Amino acid changes in human KGN granulosa-like cells overexpressing SLC1A5

SLC1A5, also called ASCT2, is a sodium-dependent transporter of small neutral amino acids and the main route of glutamine entry into many cells. In this study it was overexpressed in KGN cells, a human ovarian granulosa-like line. The aim was to test whether raising the transporter alone reproduces the metabolic effects of androgen excess seen in polycystic ovary syndrome. Amino acids in whole cells were measured with a targeted GC-MS panel.

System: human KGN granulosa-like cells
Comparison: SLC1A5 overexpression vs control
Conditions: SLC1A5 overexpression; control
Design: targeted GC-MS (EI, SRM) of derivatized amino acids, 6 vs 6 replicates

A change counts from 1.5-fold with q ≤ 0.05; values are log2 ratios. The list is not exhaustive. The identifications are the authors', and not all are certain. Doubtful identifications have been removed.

Of 18 compounds tested, 2 were higher and none lower in “SLC1A5 overexpression” than in “control”.

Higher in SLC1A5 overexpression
Asparagine; +0.8, 6/6 agree, q=0.009
Tryptophan; +0.7, 6/6 agree, q=0.009

Asparagine, a known SLC1A5 substrate, rises, as does tryptophan. Glutamine itself did not pass as changed here. The comparison group is described only as control, so effects of transfection itself may not be separated from those of the transporter.